**Polar metabolites and lipids detected in mouse serum by positive-mode HILIC LC-MS/MS**

Fasting serum came from male db/db mice, a leptin receptor-deficient model of obesity and type 2 diabetes, and from lean db/m controls. Over 12 weeks the mice were gavaged with Pu-erh tea, its pigment fraction theabrownin, metformin, or nothing, with a high-fat diet in the final 4 weeks. Methanol extracts were analysed by hydrophilic interaction chromatography with positive-ion tandem mass spectrometry. This list pools the names reported for all groups.

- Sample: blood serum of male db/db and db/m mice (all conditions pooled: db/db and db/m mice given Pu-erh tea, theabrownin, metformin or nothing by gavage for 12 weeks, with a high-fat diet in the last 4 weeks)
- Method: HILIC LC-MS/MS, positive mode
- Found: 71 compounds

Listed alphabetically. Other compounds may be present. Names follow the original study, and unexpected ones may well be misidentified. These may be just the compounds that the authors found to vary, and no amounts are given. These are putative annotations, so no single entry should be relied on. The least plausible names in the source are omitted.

- 1-Methylhistidine
- 1-Methylnicotinamide
- 2-Methylbutyrylcarnitine
- 4-Guanidinobutanoic acid
- 5'-Methylthioadenosine
- 5-Hydroxyindoleacetic acid
- 9,10-DiHOME
- ADMA
- Arginine
- Asparagine
- Biopterin
- CAR 10:0
- CAR 12:0
- CAR 16:0
- CAR 16:1
- CAR 2:0
- CAR 4:0
- Carnitine
- Carnosine
- Cer 18:1;O2/16:0
- Creatine
- Creatinine
- Deoxycholic acid
- Deoxycytidine
- Deoxyguanosine
- gamma-Glu-Gln
- Glu-Ala
- Glutamic acid
- Glutathione
- Glycerophosphocholine
- Guanidoacetic acid
- Guanosine
- Hypoxanthine
- Inosine
- Isoleucine
- Kynurenine
- Linoleamide
- LPC 14:0
- LPC 16:1
- LPC 20:4
- LPC 22:6
- LPE 16:0
- LPE 16:1
- LPE 18:1
- LPE 20:3
- LPE 22:6
- LPI 18:0
- LPI 20:4
- N-Acetylglutamine
- N-Monomethylarginine
- N6-Acetyllysine
- Nicotinamide
- Nicotinamide N-oxide
- Oleamide
- Palmitoleoyl ethanolamide
- PC 16:1_22:6
- PC O-18:1_16:1
- PC P-18:1_22:5
- PE 16:0_20:4
- Pro-Hyp
- Proline
- Riboflavin
- SM 18:1;O2/14:0
- SM 18:1;O2/18:0
- SM 18:1;O2/18:1
- SM 18:1;O2/20:0
- Stachydrine
- Taurine
- Taurocholic acid
- Trimethylamine N-oxide
- Tryptophan

Acylcarnitines of several chain lengths, lysophosphatidylcholines, lysophosphatidylethanolamines and sphingomyelins are well represented, as expected for serum in positive mode. Stachydrine is a plant betaine and trimethylamine N-oxide is a gut microbial-host co-metabolite, so both likely trace back to diet and the intestinal flora.